## Metabolites in control mouse hepatocellular carcinoma tumours, negative-ion reverse-phase LC-MS

Liver tumours from the control group of a mouse hepatocellular carcinoma study were extracted with cold methanol and profiled by untargeted reverse-phase LC-MS in negative ion mode. The study asks how the glutamine transporter SLC1A5, which brings glutamine into cells, supports tumour growth and immune evasion. These control tumours carry unaltered SLC1A5.

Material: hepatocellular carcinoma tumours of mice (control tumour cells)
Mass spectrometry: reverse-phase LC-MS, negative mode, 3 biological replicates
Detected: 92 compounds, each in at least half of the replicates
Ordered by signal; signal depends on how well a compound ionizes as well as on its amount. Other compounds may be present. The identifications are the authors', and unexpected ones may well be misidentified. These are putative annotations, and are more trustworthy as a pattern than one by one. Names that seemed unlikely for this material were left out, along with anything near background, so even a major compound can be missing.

PI 18:0_20:4
PI 18:0_20:3
PG 18:0_18:2
PI 18:1_20:4
PI 16:0_20:4
PG 16:0_18:2
LPI 18:0
PI 16:0_20:3
PE P-16:0/22:6
2-Phosphoglyceric acid
LPE 18:1
PI 18:0_22:6
Glycerol 2-phosphate
Uridine
Cholesterol sulfate
PI 38:2
LPE 20:4
Phenylalanine
Adenine
Taurine
Fructose 6-phosphate
Docosahexaenoic acid
Guanosine
PI 16:0_18:1
N-Acetylneuraminic acid
Aspartic acid
FA 20:2
Leucine
Deoxyuridine
LPI 18:1
LPG 18:1
LPE 16:0
Thymidine
Heptadecanoic acid
PI 16:0_18:2
Deoxyguanosine
13-HODE
gamma-Linolenic acid
LPE 22:6
Citrulline
Pantothenic acid
Malic acid
LPE 18:2
Glycerophosphoglycerol
Methionine
PS 18:0_22:6
Pyridoxal
Pseudouridine
Orotic acid
Succinic acid
Citric acid
Glu-Glu
Dimethylglycine
LPE 22:4
Nicotinic acid
LPE 20:3
LPG 18:0
1-Pyrroline-5-carboxylic acid
N-Acetylglutamic acid
UDP-N-acetylglucosamine
LPG 16:0
N-Acetylaspartic acid
PE 18:1_20:4
Cytidine
4-Hydroxyphenyllactic acid
LPA 18:1
6-Phosphogluconic acid
LPC 20:3
N-Acetylglucosamine 6-phosphate
Cysteine-glutathione disulfide
3-Hydroxybutyric acid
Carbamoylaspartic acid
Allantoin
Tauroursodeoxycholic acid
Pantetheine 4'-phosphate
Glycerophosphoethanolamine
AMP
LPC 16:0
Pyridoxal 5'-phosphate
CDP-ethanolamine
CDP-choline
UDP-glucuronic acid
NADP+
2-Hydroxy-3-methylbutyric acid
FAD
IMP
Glutamine
S-Adenosylhomocysteine
Phosphocreatine
ADP
2-Oxoglutaric acid
UDP-glucose

Phosphatidylinositols lead the list, with PI 18:0_20:4 far ahead of any other row, which suits how readily these lipids ionize in negative mode. Further down come lysophospholipids, nucleosides, glycolytic and pentose-phosphate intermediates, and nucleotide sugars such as UDP-N-acetylglucosamine. Tumour pieces can hold blood and some adjacent liver, which contribute to the profile.